Untargeted metabolite profile of wild-type bread wheat leaves at the three-leaf stage

Leaves of wild-type bread wheat (Triticum aestivum) seedlings were harvested at the three-leaf stage, frozen, and extracted in aqueous methanol. Small molecules were profiled by reverse-phase liquid chromatography-mass spectrometry in positive and negative ion modes. The plants served as controls in a study of TaANT11-4A, a wheat transcription factor whose overexpression enlarges grains and raises biomass, possibly by boosting photosynthesis and carbohydrate metabolism.

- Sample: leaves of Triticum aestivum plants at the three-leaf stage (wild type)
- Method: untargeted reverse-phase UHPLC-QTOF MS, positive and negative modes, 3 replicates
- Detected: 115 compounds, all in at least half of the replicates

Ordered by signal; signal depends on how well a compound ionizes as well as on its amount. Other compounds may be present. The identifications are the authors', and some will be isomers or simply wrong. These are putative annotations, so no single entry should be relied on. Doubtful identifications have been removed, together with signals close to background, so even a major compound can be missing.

1. Betaine
2. Choline
3. Isoleucine
4. Isovitexin
5. Citric acid
6. LPC 18:1
7. 5-Caffeoylquinic acid
8. Riboflavin
9. Deoxyadenosine
10. Adenosine
11. Nicotinamide
12. Tricin
13. Malic acid
14. Pantothenic acid
15. cis-Aconitic acid
16. Isoorientin
17. Tryptophan
18. Azelaic acid
19. Phosphate
20. Palmitic acid
21. 4-Hydroxycinnamic acid
22. Tyrosine
23. Pipecolic acid
24. Lysine
25. Phe-Val
26. Salicylic acid
27. Quinic acid
28. Ferulic acid
29. Uridine
30. Glu-Leu
31. Feruloylputrescine
32. 4-Hydroxybenzaldehyde
33. Thiamine
34. 3-Methyl-2-oxovaleric acid
35. 12-OPDA
36. Guanosine
37. Anthranilic acid
38. Pyroglutamic acid
39. Histidine
40. Apigenin
41. Ile-Ile
42. Jasmonic acid
43. Succinic acid
44. MG 16:0
45. DIMBOA
46. Myristic acid
47. Caffeoylquinic acid
48. Deoxycytidine
49. Linoleic acid
50. UMP
51. Trigonelline
52. Spermidine
53. Citramalic acid
54. GABA
55. Glu-Phe
56. Orientin
57. Sinapic acid
58. Aspartic acid
59. Arginine
60. 1-Methyladenosine
61. Cytidine
62. Agmatine
63. Leu-Leu
64. Vanillic acid
65. Thymidine
66. Luteolin
67. Threonic acid
68. Protocatechuic acid
69. LPE 16:0
70. Allantoin
71. Benzoic acid
72. Methionine
73. Nicotianamine
74. Xanthosine
75. 9-HODE
76. Spermine
77. FAD
78. UDP
79. Campesterol
80. Pyridoxine
81. 9-HOTrE
82. LPG 18:1
83. CMP
84. N-Acetylglutamic acid
85. Ala-Phe
86. Proline
87. Ribose
88. Ala-Leu
89. Glutamic acid
90. Leu-Gly
91. Pyridoxamine
92. Cinnamic acid
93. Caffeic acid
94. S-Adenosylhomocysteine
95. Xanthine
96. GMP
97. Naringenin
98. Allantoic acid
99. Coniferyl aldehyde
100. CDP-choline
101. Biotin
102. Phosphocholine
103. 5'-Methylthioadenosine
104. Oleic acid
105. Glutathione disulfide
106. Pyruvic acid
107. Ile-Asp
108. 3-Phosphoglyceric acid
109. Indole-3-acetic acid
110. Phosphoenolpyruvic acid
111. Abscisic acid
112. Raffinose
113. 4-Hydroxybenzoic acid
114. Isopropylmalic acid
115. DIBOA

Several compounds typical of young grass leaves are present, including the flavones tricin, isovitexin, isoorientin and orientin and the benzoxazinoid defence compounds DIMBOA and DIBOA. Glycine betaine and its precursor choline rank near the top, together with 5-caffeoylquinic acid. Signal intensity in electrospray depends strongly on ionization efficiency, so the order reflects detectability as much as amount.